Shoot metabolites of peanut (Arachis hypogaea cv. Luhua 14) three days after relief from NaCl stress versus no salt

Peanut seedlings were exposed to NaCl in hydroponic Hoagland's solution for 4 days and then moved back to salt-free solution for 3 days; they are compared with seedlings never given salt. Shoots were analysed by GC-MS after methoximation and silylation. The study reported that shoots retained much of their sodium and that photosynthesis did not recover during this period.

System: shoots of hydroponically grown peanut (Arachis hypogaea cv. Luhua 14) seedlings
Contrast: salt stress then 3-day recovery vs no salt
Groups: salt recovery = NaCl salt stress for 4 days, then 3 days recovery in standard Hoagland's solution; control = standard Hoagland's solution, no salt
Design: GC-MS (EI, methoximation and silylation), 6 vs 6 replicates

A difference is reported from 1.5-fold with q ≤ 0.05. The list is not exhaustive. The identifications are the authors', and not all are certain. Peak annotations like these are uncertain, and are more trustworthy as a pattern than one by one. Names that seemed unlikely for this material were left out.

Of 48 compounds compared, 16 were higher and 12 lower in “salt recovery” than in “control”.

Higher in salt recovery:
name	factor	replicates_agreeing	q
Proline	32-fold	6/6	1e-07
Ornithine	4.4-fold	6/6	0.0002
Sucrose	3.9-fold	6/6	0.02
Tryptophan	3.4-fold	6/6	0.001
Urea	3.2-fold	6/6	0.0007
Pyroglutamic acid	3.1-fold	6/6	1e-06
Methionine	3-fold	6/6	0.0004
Caffeic acid	2.9-fold	6/6	0.0002
Citric acid	2.4-fold	4/4	0.001
Sedoheptulose	2.4-fold	6/6	1e-05
Allantoic acid	2.3-fold	6/6	0.03
Serine	2.2-fold	6/6	0.0006
Lysine	2-fold	6/6	6e-06
Maltose	1.7-fold	6/6	0.009
Glutamine	1.6-fold	6/6	0.01

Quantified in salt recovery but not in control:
compound	replicates_detected
Glycerol 1-phosphate	6/6

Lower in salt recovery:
metabolite	factor	replicates_agreeing	q
Malic acid	6.9-fold	6/6	5e-08
Glucose 6-phosphate	3.9-fold	4/4	1e-06
Quinic acid	3.7-fold	6/6	1e-05
Phosphate	3.2-fold	6/6	1e-06
Pyruvic acid	2.9-fold	6/6	2e-05
1-Aminocyclopropanecarboxylic acid	2.4-fold	6/6	0.008
Aspartic acid	2.4-fold	6/6	6e-07
Glycerol	2-fold	6/6	8e-07
Glutamic acid	1.7-fold	6/6	0.001
Ethanolamine	1.6-fold	6/6	9e-06
Lactic acid	1.5-fold	6/6	0.0001
2-Oxoglutaric acid	1.5-fold	4/4	0.008

Proline is 32-fold higher than in never-stressed shoots, with ornithine and urea also up, consistent with continued stress signalling in tissue that still holds sodium. Malic acid, glucose 6-phosphate, quinic acid, inorganic phosphate and pyruvic acid are among the compounds that fall. The six replicates per group are three biological samples, each analysed twice.